== Serum metabolites in a nitroglycerin migraine model versus control rats (negative-mode LC-MS) ==

Male Sprague-Dawley rats were given nitroglycerin, a nitric oxide donor that triggers migraine-like headache and is widely used to model migraine in rodents. Their serum was compared with that of untreated rats by untargeted reversed-phase LC-MS in negative ionization mode.

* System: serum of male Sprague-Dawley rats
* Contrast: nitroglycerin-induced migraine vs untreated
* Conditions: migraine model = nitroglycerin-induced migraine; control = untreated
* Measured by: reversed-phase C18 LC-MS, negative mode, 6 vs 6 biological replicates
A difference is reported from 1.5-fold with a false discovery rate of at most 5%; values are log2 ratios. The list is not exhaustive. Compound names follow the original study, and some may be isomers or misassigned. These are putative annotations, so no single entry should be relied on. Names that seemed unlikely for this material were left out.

Of 33 compounds compared, none was higher and 1 lower in “migraine model” than in “control”.

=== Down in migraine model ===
metabolite	log2_fold_change	consistent_replicates
4-Ethylphenyl sulfate	-1.3	6/6

4-Ethylphenyl sulfate, a host-sulfated product of gut bacterial metabolism of dietary aromatic compounds, is lower after nitroglycerin. It is also low in most MMZT- and flunarizine-treated rats, which likewise received nitroglycerin, though one control animal also had a low level.